PS 36:2

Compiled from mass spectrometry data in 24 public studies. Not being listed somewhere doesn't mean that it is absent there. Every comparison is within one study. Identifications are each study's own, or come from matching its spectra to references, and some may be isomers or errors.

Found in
  liver (Mus musculus) [2 studies]
  CHO-K1 cells (Cricetulus griseus) [1 study]
  foreskin fibroblasts (Homo sapiens) [1 study]
  MDA-MB-468 cells (Homo sapiens) [1 study]
  skeletal muscle (Homo sapiens) [1 study]
  heart left ventricle (Homo sapiens) [1 study]
  urine (Homo sapiens) [1 study]
  N/TERT-1 cells (Homo sapiens) [1 study]
  HepG2 cells (Homo sapiens) [1 study]
  esophageal squamous cell carcinoma cells (Homo sapiens) [1 study]
  brain organoids (Homo sapiens) [1 study]
  OVCAR-8 cells (Homo sapiens) [1 study]
  monocyte-derived macrophages (Homo sapiens with Mycobacterium tuberculosis) [1 study]
  bone marrow-derived dendritic cells (Mus musculus) [1 study]
  C2C12 cells (Mus musculus) [1 study]
  hepatocytes (Mus musculus) [1 study]
  heart (Mus musculus) [1 study]
  brown adipose tissue (Mus musculus) [1 study]
  trigeminal nerve (Mus musculus) [1 study]
  testis (Mytilus edulis) [1 study]
  cultured cells (Schizosaccharomyces pombe) [1 study]

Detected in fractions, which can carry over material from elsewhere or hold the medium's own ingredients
  BV-2 cells, culture medium (Mus musculus) [1 study]
  SK-N-SH cells, virions (Tick-borne encephalitis virus with Homo sapiens) [1 study]

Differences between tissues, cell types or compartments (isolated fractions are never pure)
  Mytilus edulis | ovary vs testis | 26× lower (n=43)